# Free fatty acids in the endoplasmic reticulum of human U251 glioma cells with wild-type IDH1

Endoplasmic reticulum was enriched from cultured human U251 glioblastoma cells, which carry the normal (wild-type) IDH1 enzyme, using a commercial organelle enrichment kit. Organelle extracts were profiled for free fatty acids by liquid chromatography–mass spectrometry. These cells serve as the reference for lines engineered to express tumour-associated IDH1 mutants, which produce the oncometabolite D-2-hydroxyglutarate.

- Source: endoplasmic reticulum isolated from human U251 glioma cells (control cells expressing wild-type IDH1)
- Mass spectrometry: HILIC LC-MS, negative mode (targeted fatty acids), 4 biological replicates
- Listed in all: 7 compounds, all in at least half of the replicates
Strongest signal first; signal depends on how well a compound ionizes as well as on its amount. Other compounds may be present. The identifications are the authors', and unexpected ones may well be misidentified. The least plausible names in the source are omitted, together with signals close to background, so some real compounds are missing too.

- Stearic acid
- Palmitic acid
- Myristic acid
- Lauric acid
- Capric acid
- FA 16:1
- Caprylic acid

The saturated long-chain acids stearic (18:0) and palmitic (16:0) give by far the strongest signals, with shorter saturated chains and palmitoleic-type 16:1 much lower. Both major acids are also common laboratory background, and the kit yields an enriched rather than pure ER fraction.